== Phospholipids and fatty acids in wild-type Candida glabrata cells after 3 h in DMEM (targeted negative-mode lipidomics) ==

Wild-type Candida glabrata (strain CBS138) cells were incubated for 3 h at 37 °C in DMEM, a mammalian culture medium used as a host-mimicking condition. Their lipids were measured by targeted LC-MS/MS in negative ion mode. This mode captures glycerophospholipid classes such as PC, PE, PI, PS and PA, their lyso forms, and free fatty acids.

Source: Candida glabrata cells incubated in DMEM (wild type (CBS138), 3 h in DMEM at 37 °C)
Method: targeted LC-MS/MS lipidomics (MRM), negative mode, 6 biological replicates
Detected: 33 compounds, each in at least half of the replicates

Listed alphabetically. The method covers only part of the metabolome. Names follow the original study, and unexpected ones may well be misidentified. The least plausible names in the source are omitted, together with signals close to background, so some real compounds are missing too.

FA 16:1
FA 18:1
LPA 18:1
LPC 16:1
LPE 16:0
LPE 16:1
LPE 18:0
LPE 18:1
LPI 16:0
LPI 18:0
Myristic acid
PA 16:0_18:1
PA 18:0_18:1
Palmitic acid
PC 16:0_16:1
PC 16:0_18:1
PC 16:1_16:1
PC 16:1_18:1
PC 18:0_18:1
PE 16:0_16:1
PE 16:0_18:1
PE 16:1_16:1
PE 16:1_18:1
PE 18:0_18:1
PE 18:1_18:1
PI 16:0_16:1
PI 16:0_18:1
PI 18:0_18:1
PS 16:0_16:1
PS 16:0_18:1
PS 18:0_18:1
PS 18:1_18:1
Stearic acid

The acyl chains detected in the phospholipids are 16:0, 16:1, 18:0 and 18:1. Free myristic, palmitic, palmitoleic (FA 16:1), stearic and oleic (FA 18:1) acids are also detected. This fits a yeast that, like Saccharomyces cerevisiae, builds its membranes mainly from saturated and monounsaturated fatty acids.